## Metabolites of ripe wild-type 'Benihoppe' strawberry fruit, negative-ion LC-MS

Full red fruit of the cultivated strawberry Fragaria x ananassa 'Benihoppe' was sampled as the wild-type reference in a study of FaCMT3. FaCMT3 is a chromomethylase that maintains DNA methylation at CHG sites. The extracts were profiled by reverse-phase UPLC-QTOF mass spectrometry in negative-ion mode, and the annotated metabolites were ranked by signal.

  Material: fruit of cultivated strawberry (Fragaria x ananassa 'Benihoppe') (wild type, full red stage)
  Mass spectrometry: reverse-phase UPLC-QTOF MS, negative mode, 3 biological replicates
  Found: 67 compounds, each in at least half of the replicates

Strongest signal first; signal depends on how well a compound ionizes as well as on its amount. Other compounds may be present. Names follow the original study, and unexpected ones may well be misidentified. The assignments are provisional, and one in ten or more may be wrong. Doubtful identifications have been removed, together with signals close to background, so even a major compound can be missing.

| Rank | Compound |
| --- | --- |
| 1 | Citric acid |
| 2 | Coumaric acid 4-O-glucoside |
| 3 | Palmitic acid |
| 4 | Linoleic acid |
| 5 | Glucose |
| 6 | 1-O-Cinnamoyl-beta-D-glucose |
| 7 | Tiliroside |
| 8 | Catechin |
| 9 | Malic acid |
| 10 | LPC 16:0 |
| 11 | LPC 18:2 |
| 12 | Astragalin |
| 13 | Adenine |
| 14 | Tryptophan |
| 15 | Glutathione |
| 16 | Ellagic acid |
| 17 | Gluconic acid |
| 18 | LPC 18:1 |
| 19 | Quinic acid |
| 20 | Euscaphic acid |
| 21 | 9-HODE |
| 22 | Asparagine |
| 23 | Abscisic acid |
| 24 | Myristic acid |
| 25 | LPC 18:3 |
| 26 | Succinic acid |
| 27 | Palmitoleic acid |
| 28 | Caffeic acid hexoside |
| 29 | Kaempferol |
| 30 | 9-HOTrE |
| 31 | Glutamine |
| 32 | Threonic acid |
| 33 | Caffeic acid |
| 34 | Afzelechin |
| 35 | Glucose 1-phosphate |
| 36 | Galloylhexose |
| 37 | Adenosine |
| 38 | Glutamic acid |
| 39 | PG 34:2 |
| 40 | Coumaroyl hexoside |
| 41 | LPE 16:0 |
| 42 | PE 34:2 |
| 43 | Isoquercitrin |
| 44 | Pantothenic acid |
| 45 | PE 36:4 |
| 46 | PI 34:2 |
| 47 | Phenylalanine |
| 48 | LPE 18:2 |
| 49 | Uridine |
| 50 | Epicatechin |
| 51 | 2-Oxoglutaric acid |
| 52 | Serine |
| 53 | Ferulic acid |
| 54 | Quercetin 3-O-glucuronide |
| 55 | Quercetin |
| 56 | PE 36:3 |
| 57 | Kaempferol 3-O-rutinoside |
| 58 | LPE 18:1 |
| 59 | Pyroglutamic acid |
| 60 | FA 18:2;O |
| 61 | PG 36:4 |
| 62 | Kaempferol 3-glucuronide |
| 63 | PI 36:3 |
| 64 | Caffeoylquinic acid |
| 65 | Isoleucine |
| 66 | PG 36:3 |
| 67 | Guanosine |

Citric acid leads the list, followed by p-coumaric acid 4-O-glucoside, the fatty acids palmitic and linoleic acid, and glucose. The phenylpropanoid glucose ester 1-O-cinnamoyl-beta-D-glucose and the flavonoids tiliroside and catechin follow, all characteristic of strawberry fruit. Signal in an untargeted survey also depends on how well each compound ionizes.